## Hydrophilic metabolites of in vitro-grown Cunila menthoides plantlets on hormone-free medium

Cunila menthoides is a southern Brazilian aromatic herb of the mint family (Lamiaceae). Plantlets grown in vitro on Murashige and Skoog medium without plant growth regulators were pooled, and their leaves and stems were extracted with a chloroform–methanol–water (Bligh-Dyer) method. The aqueous, hydrophilic phase was then profiled by reversed-phase liquid chromatography–mass spectrometry in negative ion mode. The measurements are repeated injections of one pooled extract, so they describe that pool and not plant-to-plant variation.

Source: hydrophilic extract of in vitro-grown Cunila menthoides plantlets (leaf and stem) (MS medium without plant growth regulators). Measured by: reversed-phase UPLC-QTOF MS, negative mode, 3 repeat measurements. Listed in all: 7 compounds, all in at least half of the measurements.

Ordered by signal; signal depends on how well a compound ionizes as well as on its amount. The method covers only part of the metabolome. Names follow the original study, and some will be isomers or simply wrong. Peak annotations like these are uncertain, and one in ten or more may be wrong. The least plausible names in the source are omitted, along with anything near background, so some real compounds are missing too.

| Rank | Molecule |
| --- | --- |
| 1 | Rosmarinic acid |
| 2 | Caffeic acid |
| 3 | Salvianolic acid B |
| 4 | Ferulic acid |
| 5 | Nicotinamide |
| 6 | Danshensu |
| 7 | Apigenin |

Rosmarinic acid gives by far the strongest signal, followed by the related phenolics caffeic acid and salvianolic acid B. Danshensu, which together with caffeic acid makes up rosmarinic acid, is also detected. These compounds are characteristic of the mint family. Compounds were annotated by database matching, so individual names are tentative.